LPI 17:0

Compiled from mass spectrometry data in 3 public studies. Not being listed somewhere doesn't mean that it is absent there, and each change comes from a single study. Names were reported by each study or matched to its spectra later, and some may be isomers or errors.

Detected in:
• blood plasma (Homo sapiens) — 1 study
• breast cancer cell lines (Homo sapiens) — 1 study
• liver (Mus musculus) — 1 study